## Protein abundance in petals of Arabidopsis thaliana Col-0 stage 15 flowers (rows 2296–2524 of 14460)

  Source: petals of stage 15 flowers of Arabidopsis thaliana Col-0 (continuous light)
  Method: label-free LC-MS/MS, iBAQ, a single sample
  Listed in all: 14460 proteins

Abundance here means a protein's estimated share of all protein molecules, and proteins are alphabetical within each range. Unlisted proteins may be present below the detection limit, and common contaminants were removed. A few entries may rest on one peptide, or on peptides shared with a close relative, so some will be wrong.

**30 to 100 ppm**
gene_name	protein_id	name
2ODDC23.1	Q84MB6	Homoarginine-6-hydroxylase 2-ODD-C23.1
ABCF3	Q8H0V6	ABC transporter F family member 3
ABCF4	Q9M1H3	ABC transporter F family member 4
ABCG11	Q8RXN0	ABC transporter G family member 11
ABCG32	O81016	ABC transporter G family member 32
ABCI21	Q9XF19	ABC transporter I family member 21
ACA7	O64806	Putative calcium-transporting ATPase 7, plasma membrane-type
ADNT1	O04619	Mitochondrial adenine nucleotide transporter ADNT1
AGO1	O04379	Protein argonaute 1
AIG2B	Q9MBH2	Protein AIG2 B
ALY3	Q94EH8	THO complex subunit 4C
ASN1	P49078	Asparagine synthetase [glutamine-hydrolyzing] 1
ASN2	Q9LV77	Asparagine synthetase [glutamine-hydrolyzing] 2
At1g07080	AT1G07080	At1g07080/F10K1_15
At1g10640	AT1G10640	Polygalacturonase
At1g17620	AT1G17620	(thale cress) hypothetical protein
At1g22200	AT1G22200	Endoplasmic reticulum vesicle transporter protein
At1g31160	AT1G31160	HINT 2
At1g51160	AT1G51160	Trafficking protein particle complex subunit
At1g63010	Q2V4F9	SPX domain-containing membrane protein At1g63010
At1g64760	Q6NKW9	Glucan endo-1,3-beta-glucosidase 8
At1g68300	AT1G68300	(thale cress) hypothetical protein
At1g70720	AT1G70720	Plant invertase/pectin methylesterase inhibitor superfamily protein
At1g73620	AT1G73620	Pathogenesis-related thaumatin superfamily protein
At1g76870	AT1G76870	(thale cress) hypothetical protein
At1g78210	AT1G78210	Uncharacterized protein At1g78210
At1g78820	Q9ZVA1	EP1-like glycoprotein 1
At1g80160	AT1G80160	GLYI7
At1g80480	AT1G80480	CobW C-terminal domain-containing protein
At2g01220	AT2G01220	Uncharacterized protein At2g01220
At2g17340	Q949P3	Damage-control phosphatase At2g17340
At2g20930	AT2G20930	AT2G20930 protein
At2g23390	AT2G23390	Uncharacterized protein
At2g25950	AT2G25950	PITH domain protein (DUF1000)
At2g31725	AT2G31725	(thale cress) hypothetical protein
At2g33255	Q8RYE9	Haloacid dehalogenase-like hydrolase domain-containing protein At2g33255
At2g34460	Q8H124	Uncharacterized protein At2g34460, chloroplastic
At2g38710	Q9ZVJ2	Uncharacterized protein At2g38710
At2g40730	AT2G40730	CTEXP
At2g42310	AT2G42310	Uncharacterized protein
At2g42710	AT2G42710	Uncharacterized protein At2g42710
At2g44560	Q8S8Q4	Endoglucanase 14
At2g45060	AT2G45060	Alanine-tRNA ligase
At2g47050	AT2G47050	Invertase/pectin methylesterase inhibitor family protein
At2g47380	O22912	Probable cytochrome c oxidase subunit 5C-1
At3g02730	Q9XFH8	Thioredoxin F1, chloroplastic
At3g05230	Q9MA96	Signal peptidase complex subunit 3A
At3g06035	Q84MC0	Uncharacterized GPI-anchored protein At3g06035
At3g07320	AT3G07320	glucan endo-1,3-beta-D-glucosidase
AT3G09980	AT3G09980	
AT3G11070	AT3G11070	
At3g14380	Q9LUL1	CASP-like protein 2A2
At3g18570	AT3G18570	Oleosin family protein
At3g21400	AT3G21400	Dynein beta chain, ciliary protein
AT3G24200	AT3G24200	
At3g26380	AT3G26380	Alpha-galactosidase
At3g43860	Q8VYG3	Endoglucanase 16
AT3G50590	AT3G50590	
At3g51050	AT3G51050	FG-GAP repeat-containing protein
At3g51070	Q9SD39	Probable methyltransferase PMT27
At3g51130	Q9SD33	PHAF1 protein At3g51130
At3g54440	AT3G54440	beta-galactosidase
At3g57050	P53780	Cystathionine beta-lyase, chloroplastic
At3g58140	Q94K73	Phenylalanine--tRNA ligase, chloroplastic/mitochondrial
At4g21660	AT4G21660	Spliceosome associated protein-like
At4g26870	Q8H104	Aspartate--tRNA ligase 1, cytoplasmic
At4g35110	AT4G35110	(thale cress) hypothetical protein
At4g39680	AT4G39680	SAP domain-containing protein
At5g01210	AT5G01210	AT5g01210/F7J8_190
At5g07600	AT5G07600	Pollen coat oleosin-glycine rich protein
At5g11890	AT5G11890	EMB3135
At5g14170	Q9FMT4	SWI/SNF complex component SNF12 homolog
At5g15110	Q9LFP5	Probable pectate lyase 19
At5g15320	AT5G15320	ATP synthase E chain
At5g15910	AT5G15910	NAD(P)-binding Rossmann-fold superfamily protein
At5g16730	Q9LFE4	WEB family protein At5g16730, chloroplastic
AT5G17340	AT5G17340	
At5g19370	Q93WI0	Rhodanese-like/PpiC domain-containing protein 12, chloroplastic
At5g21060	AT5G21060	Homoserine dehydrogenase
At5g27760	AT5G27760	(thale cress) hypothetical protein
At5g42570	AT5G42570	Endoplasmic reticulum transmembrane protein
At5g45170	AT5G45170	Haloacid dehalogenase-like hydrolase (HAD) superfamily protein
AT5G46020	AT5G46020	
AT5G51400	AT5G51400	
At5g57460	AT5G57460	AT5G57460 protein
At5g57700	AT5G57700	Sialidase domain-containing protein
At5g64250	AT5G64250	Uncharacterized protein
At5g64400	AT5G64400	(thale cress) hypothetical protein
At5g67630	AT5G67630	RuvB-like helicase
ATS3A	Q681K2	Embryo-specific protein ATS3A
AVPL1	Q56ZN6	Pyrophosphate-energized membrane proton pump 2
BETAA-AD	Q9LDK9	Beta-adaptin-like protein A
BGLU42	Q9FIW4	Beta-glucosidase 42
BSL2	Q9SJF0	Serine/threonine-protein phosphatase BSL2
C50	Q8GUN6	Chaperone protein dnaJ 50
CCR1	Q9S9N9	Cinnamoyl-CoA reductase 1
CCS	Q9LD47	Copper chaperone for superoxide dismutase, chloroplastic/cytosolic
CCT6A	Q9M888	T-complex protein 1 subunit zeta 1
CGS1	P55217	Cystathionine gamma-synthase 1, chloroplastic
CIA1	O80990	Protein CIA1
CLPP4	Q94B60	ATP-dependent Clp protease proteolytic subunit 4, chloroplastic
CLPR4	Q8LB10	ATP-dependent Clp protease proteolytic subunit-related protein 4, chloroplastic
CLPT2	Q8GW78	ATP-dependent Clp protease ATP-binding subunit CLPT2, chloroplastic
CRWN4	Q9FLH0	Protein CROWDED NUCLEI 4
CSN1	P45432	COP9 signalosome complex subunit 1
CSP2	Q41188	Cold shock protein 2
CSP41A	Q9LYA9	Chloroplast stem-loop binding protein of 41 kDa a, chloroplastic
CUL1	Q94AH6	Cullin-1
CURT1A	O04616	Protein CURVATURE THYLAKOID 1A, chloroplastic
CXE12	Q9SMN0	Probable carboxylesterase 12
CYC1-2	Q9FKS5	Cytochrome c1 2, heme protein, mitochondrial
CYCLASE2	Q94JT5	Cyclase-like protein 2
CYP28	O65220	Peptidyl-prolyl cis-trans isomerase CYP28, chloroplastic
CYP71	Q8W4D0	Peptidyl-prolyl cis-trans isomerase CYP71
CYS2	Q8L5T9	Cysteine proteinase inhibitor 2
CYTC-2	Q9T0G2	Cytochrome c-2
D2HGDH	O23240	D-2-hydroxyglutarate dehydrogenase, mitochondrial
DAPB1	O80574	4-hydroxy-tetrahydrodipicolinate reductase 1, chloroplastic
DIT1	Q9LXV3	Dicarboxylate transporter 1, chloroplastic
DPE1	Q9LV91	4-alpha-glucanotransferase DPE1, chloroplastic/amyloplastic
DRG3	Q9SVA6	Developmentally-regulated G-protein 3
DRP3B	Q8LFT2	Dynamin-related protein 3B
EPSIN1	Q8VY07	Clathrin interactor EPSIN 1
ESFL9	A8MQY8	EMBRYO SURROUNDING FACTOR 1-like protein 9
ETFB	Q9LSW8	Electron transfer flavoprotein subunit beta, mitochondrial
FAHD1	Q93ZE5	Oxaloacetate tautomerase FAHD1, mitochondrial
FAX1	Q93V66	Protein FATTY ACID EXPORT 1, chloroplastic
FER	Q9SCZ4	Receptor-like protein kinase FERONIA
FKBP17-2	Q9LDY5	Peptidyl-prolyl cis-trans isomerase FKBP17-2, chloroplastic
FT	Q9SXZ2	Protein FLOWERING LOCUS T
FTSH3	Q84WU8	ATP-dependent zinc metalloprotease FTSH 3, mitochondrial
GAE1	Q9M0B6	UDP-glucuronate 4-epimerase 1
GAMMA-ADR	Q84K16	AP-1 complex subunit gamma-1
GASA1	P46689	Gibberellin-regulated protein 1
GDPDL6	Q9FGT9	Glycerophosphodiester phosphodiesterase GDPDL6
GGP3	Q9M0A5	Gamma-glutamyl peptidase 3
GLO2	Q9LRS0	Glycolate oxidase 2
GLP10	Q9M263	Germin-like protein subfamily 2 member 4
GLU1	Q9ZNZ7	Ferredoxin-dependent glutamate synthase 1, chloroplastic/mitochondrial
GLX2-4	Q8LDW8	Probable hydroxyacylglutathione hydrolase 2, chloroplastic
GPDHC1	O22216	Glycerol-3-phosphate dehydrogenase [NAD(+)] GPDHC1, cytosolic
GSTU27	Q9LZG7	Glutathione S-transferase U27
HAG2	Q9FJT8	Histone acetyltransferase type B catalytic subunit
HCF244	O65502	Protein HIGH CHLOROPHYLL FLUORESCENCE PHENOTYPE 244, chloroplastic
HMT-2	Q9M1W4	Homocysteine S-methyltransferase 2
HP30-1	Q9SCK3	Chloroplastic import inner membrane translocase subunit HP30-1
IMDH1	Q9FMT1	3-isopropylmalate dehydrogenase 1, chloroplastic
JOX2	Q9FFF6	Jasmonate-induced oxygenase 2
LACS7	Q8LKS5	Long chain acyl-CoA synthetase 7, peroxisomal
LCR17	Q9T0E3	Defensin-like protein 151
LGALDH	O81884	L-galactose dehydrogenase
LIF2	Q9ASP6	Heterogeneous nuclear ribonucleoprotein Q
LTP10	Q9LZV9	Non-specific lipid-transfer protein 10
MCCB	Q9LDD8	Methylcrotonoyl-CoA carboxylase beta chain, mitochondrial
MKK2	Q9S7U9	Mitogen-activated protein kinase kinase 2
MRF1	Q94BR1	MA3 DOMAIN-CONTAINING TRANSLATION REGULATORY FACTOR 1
MSI2	O22468	WD-40 repeat-containing protein MSI2
MTN1	Q9T0I8	5'-methylthioadenosine nucleosidase
MTX1	O64471	Mitochondrial outer membrane import complex protein METAXIN
NADP-ME1	O82191	NADP-dependent malic enzyme 1
NADP-ME3	Q9XGZ0	NADP-dependent malic enzyme 3
NAP1;3	Q94K07	Nucleosome assembly protein 1;3
NFYC1	Q9SMP0	Nuclear transcription factor Y subunit C-1
NHL12	Q9SJ54	NDR1/HIN1-like protein 12
NIFU1	Q93W77	NifU-like protein 1, chloroplastic
NMT1	Q9FR44	Phosphoethanolamine N-methyltransferase 1
NPF1.2	Q9M817	Protein NRT1/ PTR FAMILY 1.2
NPF8.3	P46032	Protein NRT1/ PTR FAMILY 8.3
NRPB3	Q39211	DNA-directed RNA polymerases II, IV and V subunit 3
NTF2	Q9FME2	Nuclear transport factor 2
NTR1	Q39243	Thioredoxin reductase 1, mitochondrial
ORLIKE	Q8VYD8	Protein ORANGE-LIKE, chloroplastic
P4H2	F4JAU3	Prolyl 4-hydroxylase 2
PAE8	Q6DBP4	Pectin acetylesterase 8
PAP13	Q8S9M1	Probable plastid-lipid-associated protein 13, chloroplastic
PAPP5	Q84XU2	Serine/threonine-protein phosphatase 5
PAS2	Q8VZB2	Very-long-chain (3R)-3-hydroxyacyl-CoA dehydratase PASTICCINO 2
PDAT1	Q9FNA9	Phospholipid:diacylglycerol acyltransferase 1
PDK	Q9SBJ1	[Pyruvate dehydrogenase (acetyl-transferring)] kinase, mitochondrial
PDS5A	B6EUB3	Sister chromatid cohesion protein PDS5 homolog A
PDS5C	Q8GUP3	Sister chromatid cohesion protein PDS5 homolog C
PME43	O23447	Putative pectinesterase/pectinesterase inhibitor 43
PP16-2	Q9C8S6	16 kDa phloem protein 2
PP2AA2	Q38950	Serine/threonine-protein phosphatase 2A 65 kDa regulatory subunit A beta isoform
PPC4-2	O81716	Probable protein phosphatase 2C 21
PTI12	O49339	PTI1-like tyrosine-protein kinase 2
PUR5	Q05728	Phosphoribosylformylglycinamidine cyclo-ligase, chloroplastic
PUR7	P38025	Phosphoribosylaminoimidazole-succinocarboxamide synthase, chloroplastic
PVA13	Q84WW5	Vesicle-associated protein 1-3
PYRD	P32746	Dihydroorotate dehydrogenase (quinone), mitochondrial
RABG3E	Q9XI98	Ras-related protein RABG3e
RBSK	A1A6H3	Ribokinase
RFNR2	Q9S9P8	Ferredoxin--NADP reductase, root isozyme 2, chloroplastic
RGGC	Q9LVT8	RGG repeats nuclear RNA binding protein C
RHIP1	Q84K90	RGS1-HXK1-interacting protein 1
RHM3	Q9LH76	Trifunctional UDP-glucose 4,6-dehydratase/UDP-4-keto-6-deoxy-D-glucose 3,5-epimerase/UDP-4-keto-L-rhamnose-reductase RHM3
RNS1	P42813	Ribonuclease 1
RPL13	Q9SYL9	Large ribosomal subunit protein uL13c
rps15	P56805	Small ribosomal subunit protein uS15c
RPS6A	O48549	Small ribosomal subunit protein eS6z
SBE2.2	Q9LZS3	1,4-alpha-glucan-branching enzyme 2-2, chloroplastic/amyloplastic
SCL30A	Q9LHP2	Serine/arginine-rich SC35-like splicing factor SCL30A
SCPL40	Q0WRX3	Serine carboxypeptidase-like 40
SDH2-2	Q8LB02	Succinate dehydrogenase [ubiquinone] iron-sulfur subunit 2, mitochondrial
SEC8	Q93YU5	Exocyst complex component SEC8
SEOB	Q9SS87	Protein SIEVE ELEMENT OCCLUSION B
SOUL-1	AT2G37970	
SRK2G	P43292	Serine/threonine-protein kinase SRK2G
SSL10	Q4V3D9	Protein STRICTOSIDINE SYNTHASE-LIKE 10
SSL11	P92976	Protein STRICTOSIDINE SYNTHASE-LIKE 11
SSL3	Q8VWF6	Protein STRICTOSIDINE SYNTHASE-LIKE 3
SUN1	Q9FF75	SUN domain-containing protein 1
TBL39	Q9SIN2	Protein trichome birefringence-like 39
TDX	Q8VWG7	TPR repeat-containing thioredoxin TDX
TGD5	Q8VY77	Protein TRIGALACTOSYLDIACYLGLYCEROL 5, chloroplastic
TOL2	Q9LNC6	TOM1-like protein 2
TPS24	Q9LRZ6	Beta-myrcene/(E)-beta-ocimene synthase 2, chloroplastic
TUBG1	P38557	Tubulin gamma-1 chain
UBA2A	Q9LES2	UBP1-associated protein 2A
UBC4	P42748	Ubiquitin-conjugating enzyme E2 4
UFD1	AT2G21270	
UGE5	Q9SN58	UDP-glucose 4-epimerase 5
UGLYAH	Q8GXV5	(S)-ureidoglycine aminohydrolase
UGT74B1	O48676	UDP-glycosyltransferase 74B1
UGT88A1	Q9LK73	UDP-glycosyltransferase 88A1
VHA-E2	Q9C9Z8	V-type proton ATPase subunit E2
WDR5A	Q9M2Z2	COMPASS-like H3K4 histone methylase component WDR5A
XPO1	Q9SMV6	Protein EXPORTIN 1A
ZEP	Q9FGC7	Zeaxanthin epoxidase, chloroplastic